Lipids detected in testis of adult male C57BL/6J mice

Testes of 8-week-old male C57BL/6J mice were profiled by reversed-phase liquid chromatography–tandem mass spectrometry in positive ion mode. Developing germ cells in the testis are rich in n-6 docosapentaenoic acid and in very long-chain polyunsaturated fatty acids. These are made by the elongases ELOVL2, which supplies the C24 precursors, and ELOVL4, which extends them to 28 carbons or more.

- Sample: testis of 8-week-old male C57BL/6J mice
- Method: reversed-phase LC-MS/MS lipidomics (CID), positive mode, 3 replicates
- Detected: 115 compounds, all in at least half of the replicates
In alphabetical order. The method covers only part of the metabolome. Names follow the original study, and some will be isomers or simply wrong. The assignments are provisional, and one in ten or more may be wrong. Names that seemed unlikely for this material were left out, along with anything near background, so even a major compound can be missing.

- CAR 20:3
- Cer 18:1;O2/22:0
- Coenzyme Q9
- DG 16:0_22:5
- LPC 22:5
- LPC 22:6
- LPC 24:5
- LPC O-16:0
- LPE O-16:0
- PC 14:0_20:4
- PC 16:0_18:0
- PC 16:0_22:5
- PC 16:0_24:4
- PC 16:0_24:5
- PC 16:0_26:4
- PC 16:0_26:5
- PC 16:0_28:5
- PC 18:0_18:1
- PC 18:0_20:2
- PC 18:0_20:3
- PC 18:0_22:5
- PC 18:0_24:5
- PC 18:1_19:0
- PC 18:1_22:5
- PC 18:1_24:5
- PC 18:2_18:2
- PC 20:4_20:4
- PC 20:4_22:5
- PC 20:4_24:4
- PC 20:4_28:5
- PC 20:4_30:5
- PC 22:5_28:5
- PC O-16:0_18:1
- PC O-16:0_24:4
- PC O-16:0_24:5
- PC O-30:0
- PC O-32:1
- PC O-34:0
- PC O-34:2
- PC O-36:2
- PC O-36:6
- PC O-38:3
- PC O-38:4
- PC O-40:3
- PC O-40:6
- PE 16:0_22:5
- PE 16:0_22:6
- PE 18:0_20:4
- PE 18:0_22:6
- PE 18:1_20:4
- PE 18:1_22:5
- PE O-16:0_18:1
- PE O-16:0_24:4
- PE O-18:0_16:0
- PE O-18:0_20:4
- PE P-16:0_18:1
- PE P-16:0_22:3
- PE P-16:0_22:4
- PE P-16:0_22:5
- PE P-16:0_24:5
- PE P-18:0_22:4
- PE P-18:0_22:5
- Phosphocreatine
- PS 16:0_18:1
- PS 16:0_20:4
- PS 16:0_22:5
- PS 16:0_22:6
- PS 18:0_20:4
- PS 18:0_22:6
- SM 18:1;O2/18:0
- SM 18:1;O2/20:0
- SM 18:1;O2/23:0
- SM 18:1;O2/24:1
- TG 14:0_16:0_18:0
- TG 14:0_16:1_18:2
- TG 15:0_18:2_18:2
- TG 16:0_16:0_18:0
- TG 16:0_16:0_28:5
- TG 16:0_16:0_30:5
- TG 16:0_16:1_18:2
- TG 16:0_17:1_18:2
- TG 16:0_18:0_18:0
- TG 16:0_18:0_20:1
- TG 16:0_18:1_18:1
- TG 16:0_18:1_19:0
- TG 16:0_18:1_19:1
- TG 16:0_18:1_20:4
- TG 16:0_18:1_28:5
- TG 16:0_18:2_18:2
- TG 16:0_18:2_18:3
- TG 16:0_18:2_20:4
- TG 16:0_18:2_23:0
- TG 16:0_22:5_22:5
- TG 16:1_16:1_18:2
- TG 16:1_22:6_22:6
- TG 16:2_18:2_18:3
- TG 17:1_18:1_18:2
- TG 18:0_18:1_19:0
- TG 18:0_18:1_20:1
- TG 18:1_18:1_19:0
- TG 18:1_18:1_19:1
- TG 18:1_18:1_22:1
- TG 18:1_18:1_22:6
- TG 18:1_18:2_20:2
- TG 18:1_18:2_20:4
- TG 18:1_18:2_22:1
- TG 18:1_18:2_22:6
- TG 18:1_18:2_24:1
- TG 18:1_18:3_20:2
- TG 18:2_18:2_18:3
- TG 18:2_18:2_20:5
- TG 18:2_18:2_22:6
- TG 18:2_18:2_24:1
- TG 18:2_18:3_20:5
- TG 18:2_18:3_22:6

Phosphatidylcholines and triacylglycerols carrying very long polyunsaturated chains (26:5, 28:5, 30:5) are detected, as are many species with 22:5, consistent with spermatogenic cells. Ether-linked phosphatidylcholines and ethanolamine plasmalogens are numerous. Coenzyme Q9, the main ubiquinone of mice, is also present.